Title: Metabolites detected in infarcted mouse hearts by negative-mode HILIC LC-MS

Heart tissue was taken from adult mice seven days after myocardial infarction. The mice were either non-transgenic or overexpressed Mrg15 specifically in cardiomyocytes. MRG15 (MORF4-related gene on chromosome 15) is a chromatin-associated protein, and the study reports that in the cytoplasm it binds and stabilizes hexokinase 2, the first enzyme of glycolysis. Polar metabolites and lipids were profiled by hydrophilic interaction chromatography with negative-ion mass spectrometry.

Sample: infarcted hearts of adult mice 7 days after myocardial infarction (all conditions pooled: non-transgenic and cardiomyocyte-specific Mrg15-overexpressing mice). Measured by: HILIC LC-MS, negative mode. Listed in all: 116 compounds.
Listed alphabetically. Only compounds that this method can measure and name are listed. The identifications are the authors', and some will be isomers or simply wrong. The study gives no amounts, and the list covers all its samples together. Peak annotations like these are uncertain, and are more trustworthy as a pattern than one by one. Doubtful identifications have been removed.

• 2-Hydroxy-3-methylbutyric acid
• 2-Hydroxybutyric acid
• 2-Hydroxyglutaric acid
• 2-Phosphoglyceric acid
• 3-Hydroxybutyric acid
• 3-Hydroxydecanoic acid
• 3-Hydroxydodecanoic acid
• 3-Hydroxymyristic acid
• 3-Hydroxyoctanoic acid
• 3-Phosphoglyceric acid
• 6-Phosphogluconic acid
• Acetoacetic acid
• Adenine
• ADP
• Allantoin
• Arachidonic acid
• Asparagine
• Aspartic acid
• Butyric acid
• Capric acid
• Caprylic acid
• CDP-ethanolamine
• cis-Aconitic acid
• Creatinine
• Deoxyinosine
• Docosahexaenoic acid
• FA 18:2;O
• FA 18:3
• FA 20:1
• FA 22:4
• Fructose 1,6-bisphosphate
• Glucose
• Glutamic acid
• Glutamine
• Glutaric acid
• Gly-Asp
• Gly-His
• Glyceraldehyde 3-phosphate
• Glycerol
• Glycerophosphoethanolamine
• Glycine
• GMP
• Heptadecanoic acid
• Hexanoylglycine
• Hippuric acid
• Histidine
• Hypotaurine
• IMP
• Indoxyl sulfate
• Inosine
• Isobutyrylglycine
• Isoleucine
• Isovalerylglycine
• Ketoleucine
• Lactic acid
• Lauric acid
• Linoleic acid
• LPE 18:1
• LPE 18:2
• LPI 18:0
• Lysine
• Malic acid
• Mannose 6-phosphate
• Methionine sulfoxide
• Myristic acid
• N-Acetylaspartic acid
• N-Acetylneuraminic acid
• N-Glycolylneuraminic acid
• Oleic acid
• Palmitic acid
• Palmitoleic acid
• PC 34:2
• PC 36:4
• PC 38:4
• PC 38:6
• PC 40:6
• PE 34:2
• PE 36:2
• PE 36:4
• PE P-16:0/22:6
• Pentadecanoic acid
• PG 16:0_18:1
• Phosphate
• Phosphoethanolamine
• PI 36:2
• PI 36:4
• PI 38:4
• PI 38:5
• PI 38:6
• PI 40:6
• Proline
• PS 18:0_18:2
• PS 18:0_20:4
• PS 18:0_22:6
• Pseudouridine
• Pyroglutamic acid
• Pyrophosphate
• Pyruvic acid
• Ribose 5-phosphate
• Ribulose 5-phosphate
• Sedoheptulose 7-phosphate
• Serine
• Stearic acid
• Succinic acid
• Taurine
• Taurocholic acid
• Threonine
• Tryptophan
• UDP-glucuronic acid
• UDP-N-acetylglucosamine
• UMP
• Uracil
• Uric acid
• Uridine
• Valine
• Xanthosine

Intermediates of glycolysis and the pentose phosphate pathway were detected, including fructose 1,6-bisphosphate, glyceraldehyde 3-phosphate, 2- and 3-phosphoglycerate, 6-phosphogluconate, ribose 5-phosphate, ribulose 5-phosphate and sedoheptulose 7-phosphate. The list also holds ketone bodies, short acylglycines, free fatty acids and a range of phosphatidylcholines, -ethanolamines, -inositols and -serines. Infarcted heart contains scar, blood and infiltrating immune cells as well as cardiomyocytes, so not every compound need come from heart muscle.